Fruit metabolite levels of field-grown tomato across eight agricultural sites in Ningxia, China

Tomato (Solanum lycopersicum) fruits were sampled from individual plants at eight commercial agricultural sites in Ningxia, China. Rhizosphere salinity (electrical conductivity) and pH were measured alongside. Fruits were profiled by untargeted reverse-phase LC-MS. Sites were not randomized, so each differs in local environment and may also differ in cultivar and cultivation practice.

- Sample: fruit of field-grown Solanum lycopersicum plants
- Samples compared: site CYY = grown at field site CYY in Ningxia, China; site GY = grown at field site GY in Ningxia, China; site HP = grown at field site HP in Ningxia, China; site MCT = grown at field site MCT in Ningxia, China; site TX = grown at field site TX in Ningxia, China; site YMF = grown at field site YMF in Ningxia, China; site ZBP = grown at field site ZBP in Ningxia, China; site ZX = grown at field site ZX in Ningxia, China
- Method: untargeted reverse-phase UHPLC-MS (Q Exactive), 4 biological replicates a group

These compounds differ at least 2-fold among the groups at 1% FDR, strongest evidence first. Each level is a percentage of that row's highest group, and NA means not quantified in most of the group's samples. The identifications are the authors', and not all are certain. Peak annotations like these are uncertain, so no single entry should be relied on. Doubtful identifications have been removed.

name,site CYY,site GY,site HP,site MCT,site TX,site YMF,site ZBP,site ZX
Salicylic acid glucoside,18,1,<1,7,11,2,<1,100
Kaempferol 3-O-rutinoside,<1,<1,<1,2,<1,1,<1,100
Kukoamine A,13,<1,3,9,34,44,5,100
"3,5-Dicaffeoylquinic acid",9,<1,2,28,19,30,5,100
p-Coumaric acid 4-O-glucoside,5,10,11,7,8,100,3,26
Isochlorogenic acid B,24,5,12,78,39,100,34,88
Rutin,5,3,3,18,10,5,5,100
Feruloylquinic acid,20,32,12,30,17,3,100,44
Cryptochlorogenic acid,21,6,12,27,26,28,14,100
Caffeic acid,20,9,16,19,15,100,10,38
4-p-Coumaroylquinic acid,8,12,13,15,18,58,17,100
"9,12,13-TriHOME",22,41,55,78,8,40,41,100
Spermidine,45,8,33,63,100,44,10,89
Pro-Val,15,11,17,28,100,5,10,13
4-Hydroxyphenylpyruvic acid,18,7,47,39,26,100,43,32
Val-Val,26,15,13,74,22,43,35,100
Proline,47,16,18,100,33,20,10,56
Ile-Pro,12,16,19,32,100,8,14,17
4-Hydroxybenzoic acid,19,25,21,18,31,100,16,28
N-Caffeoylputrescine,53,6,11,24,84,95,27,100
Adenine,16,13,15,47,23,100,23,72
1-(Malonylamino)cyclopropanecarboxylic acid,71,32,34,23,21,68,30,100
1-Caffeoyl-beta-D-glucose,71,23,31,54,71,100,27,84
Xanthine,55,17,18,100,44,56,30,83
Val-Phe,42,53,51,100,46,33,53,89
Glu-Ile,60,37,43,100,61,24,31,55
4-Hydroxybenzoic acid glucoside,28,36,23,42,67,100,36,66
Ala-Val,58,66,58,100,74,35,67,68
Tyramine,20,23,33,23,31,35,25,100
Val-Glu,99,78,89,100,69,39,99,52
Val-Tyr,57,35,33,73,100,35,36,49
Nicotinic acid,49,67,80,50,36,45,100,29
Arginine,55,79,64,38,100,26,67,38
Tyrosine,28,100,51,31,85,45,53,27
Valine,45,100,93,38,60,65,68,29
Ile-Leu,50,40,42,100,49,37,31,86
Leu-Gly,94,36,37,100,66,77,52,67
Arg-Leu,64,50,61,100,87,39,41,82
Nicotinamide,100,36,46,65,70,98,94,55
Val-Ala,74,82,79,75,63,57,100,48
Phe-Leu,51,32,37,100,47,37,33,78
2-Isopropylmalic acid,74,43,33,100,78,40,42,58
5'-Methylthioadenosine,69,51,100,62,71,47,51,40
Leu-Pro,62,43,46,100,84,61,37,68
Glutamic acid,91,51,100,52,50,37,66,62
Asparagine,43,98,68,41,73,97,100,47
Thr-Phe,62,83,100,83,47,80,78,77
Ala-Phe,70,82,100,100,50,87,86,78
Lysine,70,84,77,46,79,52,100,44
UMP,94,72,87,49,61,94,100,48

Several phenylpropanoid conjugates reach their highest levels at site ZX, including the flavonol glycosides rutin and kaempferol 3-O-rutinoside, which are near or below a fifth of that peak at every other site. Caffeic acid, 4-hydroxybenzoic acid and p-coumaric acid 4-O-glucoside instead peak at site YMF, while a set of hydrophobic dipeptides peaks at MCT or TX. Because cultivar, management and possibly ripeness vary with site, these differences cannot be attributed to soil or climate alone.